# DG 36:6

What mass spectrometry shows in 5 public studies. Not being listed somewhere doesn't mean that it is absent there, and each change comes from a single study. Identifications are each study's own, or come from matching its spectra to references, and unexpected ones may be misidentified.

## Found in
• seedling (Arabidopsis thaliana) | 1 study
• copepodite (Calanus helgolandicus with Calanus finmarchicus) | 1 study
• seed (Chenopodium album) | 1 study
• seed (Chenopodium formosanum) | 1 study
• seed (Chenopodium quinoa) | 1 study
• breast milk (Homo sapiens) | 1 study
• gastrocnemius muscle (Mus musculus) | 1 study

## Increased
• whole 11-day-old Arabidopsis thaliana seedlings grown on agar plates; ahp2,3,5 triple mutant vs wild type, both 200 mM NaCl for 24 h: 1.6× (n=5)
• whole 11-day-old Arabidopsis thaliana seedlings grown on agar plates; arr1,10,12 triple mutant vs wild type, both 200 mM NaCl for 24 h: 1.6× (n=5)